**PS 40:6**

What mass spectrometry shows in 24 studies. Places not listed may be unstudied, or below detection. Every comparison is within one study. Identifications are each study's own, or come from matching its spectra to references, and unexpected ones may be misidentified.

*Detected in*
- heart (Mus musculus) [2 studies]
- liver (Mus musculus) [2 studies]
- skin (Anas platyrhynchos) [1 study]
- CHO-K1 cells (Cricetulus griseus) [1 study]
- foreskin fibroblasts (Homo sapiens) [1 study]
- skeletal muscle (Homo sapiens) [1 study]
- heart left ventricle (Homo sapiens) [1 study]
- blood plasma (Homo sapiens) [1 study]
- N/TERT-1 cells (Homo sapiens) [1 study]
- brain organoids (Homo sapiens) [1 study]
- OVCAR-8 cells (Homo sapiens) [1 study]
- bone marrow-derived dendritic cells (Mus musculus) [1 study]
- gastrocnemius muscle (Mus musculus) [1 study]
- C2C12 cells (Mus musculus) [1 study]
- hepatocytes (Mus musculus) [1 study]
- inner ear (Mus musculus) [1 study]
- brown adipose tissue (Mus musculus) [1 study]
- cerebral cortex (Mus musculus) [1 study]
- alveolar macrophages (Mus musculus) [1 study]
- ovary (Mytilus edulis) [1 study]
- testis (Mytilus edulis) [1 study]

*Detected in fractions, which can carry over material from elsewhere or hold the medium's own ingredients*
- liver, microsomes (Gadus morhua) [1 study]
- hepatocytes, lipid droplets (Mus musculus) [1 study]

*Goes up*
- mouse C2C12 cells | Scd1 knockout vs wild type, both differentiated for 96 h | 1.7-fold (n=3)
- mouse C2C12 cells | Scd1 knockout vs wild type, both differentiated with 10 µM oleic acid | 1.9-fold (n=3)

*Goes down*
- mouse C2C12 cells | brown adipocyte-like differentiation (96 h) vs undifferentiated, wild type | 1.6-fold (n=3)

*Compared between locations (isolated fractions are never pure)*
- Mytilus edulis | ovary vs testis | 7.7-fold lower (n=43)